Membrane lipids, storage lipids and pigments of cultured Gephyrocapsa oceanica

Cells of the bloom-forming coccolithophore Gephyrocapsa oceanica (strain RCC 1303) were collected from one culture by filtering different volumes onto glass-fibre filters. The filters were extracted with a modified Bligh and Dyer procedure, and the extracts were analysed by reverse-phase liquid chromatography–mass spectrometry, switching between positive and negative ion modes. Coccolithophores are haptophyte algae. Their chloroplasts carry chlorophylls a and c, and their membranes contain betaine lipids such as diacylglycerylcarboxy-N-hydroxymethylcholine (DGCC) alongside the galactolipids and sulfolipids of the thylakoid.

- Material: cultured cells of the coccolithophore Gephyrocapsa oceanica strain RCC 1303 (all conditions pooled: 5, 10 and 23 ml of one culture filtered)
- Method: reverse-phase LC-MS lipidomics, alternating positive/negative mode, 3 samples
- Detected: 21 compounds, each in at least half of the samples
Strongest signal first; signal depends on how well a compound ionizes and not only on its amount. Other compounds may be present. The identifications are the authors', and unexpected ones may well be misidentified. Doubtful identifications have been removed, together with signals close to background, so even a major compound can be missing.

- Chlorophyll a
- DGCC 36:6
- DGCC 44:12
- MGDG 36:8
- Chlorophyll c3
- Pheophytin a
- SQDG 32:2
- Chlorophyll c2
- SQDG 34:4
- SQDG 34:3
- SQDG 32:1
- MGDG 34:6
- SQDG 34:2
- SQDG 32:0
- TG 48:1
- TG 48:2
- SQDG 34:1
- TG 50:2
- TG 50:1
- DGDG 34:8
- TG 52:2

The pigments fit a haptophyte: chlorophyll a appears with chlorophylls c2 and c3, and pheophytin a, its magnesium-free derivative, is also present. The betaine lipid DGCC occurs in highly unsaturated forms such as 36:6 and 44:12, and sulfoquinovosyl and monogalactosyl diacylglycerols are the main thylakoid lipids detected, while triacylglycerols sit near the bottom of the ranking. Ionization efficiency differs widely between lipid classes and pigments, so peak areas should be compared within a class rather than across classes.